Soyasaponin A3

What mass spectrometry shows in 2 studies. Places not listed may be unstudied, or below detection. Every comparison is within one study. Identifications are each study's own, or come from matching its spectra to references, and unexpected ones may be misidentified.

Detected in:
- leaf (Glycine max) | 1 study
- root (Glycine max) | 1 study
- seed (Glycine max) | 1 study
- stem (Glycine max) | 1 study
- rhizosphere soil (microbial community with Glycine max) | 1 study